# MG 17:1

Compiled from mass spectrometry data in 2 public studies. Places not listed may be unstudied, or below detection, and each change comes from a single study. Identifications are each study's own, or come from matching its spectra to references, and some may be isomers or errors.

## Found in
- epididymal white adipose tissue (Mus musculus): 1 study
- liver (Mus musculus): 1 study
- blood serum (Mus musculus): 1 study
- visceral white adipose tissue (Mus musculus): 1 study
- embryonic stem cells (Mus musculus): 1 study